== Metabolites in feces of control mice, negative-ion LC-MS ==

Fecal pellets from mice kept on a normal sleep schedule were extracted with methanol and profiled by untargeted reversed-phase LC-MS in negative-ion mode. These animals were the controls in a study of how partial or total sleep deprivation alters the gut metabolome, which reflects host secretion, diet and the metabolism of the gut microbiota.

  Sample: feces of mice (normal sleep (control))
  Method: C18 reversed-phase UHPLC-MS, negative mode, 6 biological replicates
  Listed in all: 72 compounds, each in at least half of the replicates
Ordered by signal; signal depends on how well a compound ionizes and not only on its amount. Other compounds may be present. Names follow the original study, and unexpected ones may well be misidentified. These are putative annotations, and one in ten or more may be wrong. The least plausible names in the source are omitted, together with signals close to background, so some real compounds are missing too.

  7-Ketodeoxycholic acid
  Xanthine
  Ketoleucine
  Indoxyl sulfate
  9,10-DiHOME
  Phenol sulfate
  Azelaic acid
  Pantothenic acid
  Deoxycholic acid
  3-Methyl-2-oxovaleric acid
  Taurohyocholic acid
  Hypoxanthine
  Sebacic acid
  Suberic acid
  4-Hydroxybenzoic acid
  9-HODE
  3-Hydroxybenzoic acid
  LPE 18:1
  Adenine
  Glutaric acid
  Kynurenic acid
  Daidzein
  3-Hydroxybutyric acid
  Uric acid
  Succinic acid
  Rhamnose
  Ala-Leu
  LPE 18:2
  Riboflavin
  Nicotinic acid
  4-Hydroxyphenylacetic acid
  Glu-Ile
  Acetylglycine
  4-Ethylphenyl sulfate
  3-Hydroxy-3-methylglutaric acid
  N-Acetylaspartic acid
  Tyrosine
  Tryptophan
  Asn-Ile
  Phenylalanine
  Ala-Phe
  LPC 16:0
  Chenodeoxycholic acid
  Pimelic acid
  Asn-Leu
  Phe-Phe
  Urocanic acid
  Quinic acid
  Guanine
  Glutamine
  Deoxyguanosine
  Thymidine
  Ala-Ile
  Indolelactic acid
  N2-Acetylornithine
  Deoxyinosine
  Hippuric acid
  Stercobilin
  Phenylpyruvic acid
  Arg-Ile
  Asp-Phe
  Citric acid
  Ala-Ala
  Xanthurenic acid
  Isocitric acid
  Pro-Hyp
  Serine
  Xanthosine
  Phenylacetylglutamine
  Allantoin
  Asn-Gly
  Asn-Phe

Secondary bile acids such as 7-ketodeoxycholic acid and deoxycholic acid rank high, together with purines (xanthine, hypoxanthine) and sulfated aromatic products of microbial metabolism such as indoxyl sulfate and phenol sulfate. Daidzein is a soy isoflavone that most likely comes from the chow. Signal intensity depends on how well each compound ionizes, so the ranking is not a direct measure of amount.